# Wounded versus unwounded leaf 8 in DMSO-treated Arabidopsis thaliana Col-0 plants: untargeted leaf metabolites

Rosette leaf 8 of five- to six-week-old Arabidopsis thaliana Col-0 plants was coated with DMSO, the mock solvent for the JAR1 inhibitor jarin-1. An hour and a half later the same leaf was crushed twice with tweezers and harvested one hour after wounding, while matching leaves of unwounded DMSO-treated plants served as controls. Mechanical wounding is the classic trigger of jasmonate biosynthesis, in which jasmonic acid is made from membrane linolenic acid and then conjugated to isoleucine by JAR1 to form the active hormone JA-Ile. Metabolites in freeze-dried leaf extracts were profiled by reverse-phase LC-MS in positive mode and annotated from fragmentation spectra.

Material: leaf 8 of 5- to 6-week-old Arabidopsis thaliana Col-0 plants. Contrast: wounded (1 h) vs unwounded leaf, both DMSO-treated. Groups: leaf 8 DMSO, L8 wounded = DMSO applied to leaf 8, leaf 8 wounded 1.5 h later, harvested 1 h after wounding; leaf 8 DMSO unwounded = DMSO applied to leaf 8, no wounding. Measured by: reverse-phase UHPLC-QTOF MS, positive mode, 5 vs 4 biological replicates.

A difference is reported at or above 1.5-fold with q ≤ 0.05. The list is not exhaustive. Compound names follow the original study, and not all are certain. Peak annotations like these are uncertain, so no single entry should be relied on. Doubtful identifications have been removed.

Of 29 compounds tested, 1 was higher and none lower in “leaf 8 DMSO, L8 wounded” than in “leaf 8 DMSO unwounded”.

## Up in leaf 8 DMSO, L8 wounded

| molecule | fold |
| --- | --- |
| 7-epi-Jasmonic acid | 4.5x |

A feature annotated as 7-epi-jasmonic acid rises, the expected local wound response within an hour of damage. The annotation cannot by itself tell jasmonic acid stereoisomers apart, so it is best read as jasmonic acid generally.